**Ser-Ala**

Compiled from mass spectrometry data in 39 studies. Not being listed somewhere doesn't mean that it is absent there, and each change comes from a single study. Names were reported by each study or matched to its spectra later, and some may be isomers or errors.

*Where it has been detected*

feces (Mus musculus) — 8 studies
liver (Mus musculus) — 6 studies
blood serum (Homo sapiens) — 2 studies
feces (Homo sapiens) — 2 studies
saliva (Homo sapiens) — 2 studies
intestinal contents (Acrossocheilus fasciatus) — 1 study
cultured cells (Alexandrium pacificum) — 1 study
whole body (Anopheles coluzzii with Plasmodium falciparum) — 1 study
whole larva (Bombyx mori) — 1 study
liver (Bos grunniens) — 1 study
hindgut (Cyprinus carpio) — 1 study
hindgut (Cyprinus carpio with Aeromonas hydrophila) — 1 study
intestinal contents (Cyprinus carpio) — 1 study
cecal contents (Gallus gallus) — 1 study
cecum (Gallus gallus) — 1 study
left atrial appendage (Homo sapiens) — 1 study
intestinal contents (Larimichthys crocea) — 1 study
heart (Mus musculus) — 1 study
feces (Mus musculus with Rhizopus microsporus) — 1 study
tumor-associated macrophages (Mus musculus) — 1 study
cecal content (Mus musculus) — 1 study
longissimus dorsi muscle (Oryctolagus cuniculus) — 1 study
longissimus dorsi muscle (Ovis aries) — 1 study
gill (Penaeus vannamei) — 1 study
mycelium (Penicillium italicum) — 1 study
cecal contents (Rattus norvegicus) — 1 study

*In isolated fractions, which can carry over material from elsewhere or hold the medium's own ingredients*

cell suspension culture, soluble fraction (Arabidopsis thaliana) — 1 study
cultured cells, culture medium (Limosilactobacillus fermentum) — 1 study
cultured cells, culture medium (Sphingomonas montis) — 1 study

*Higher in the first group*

6400 µmol/L uric acid (48 h) vs plain MRS medium [conditioned MRS culture medium of Limosilactobacillus fermentum strain M5e grown anaerobically]: 2.8-fold (n=3)
Btg2 knockout vs wild type, both after hepatic ischemia-reperfusion [liver of mice after hepatic ischemia-reperfusion]: 1.6-fold (n=5)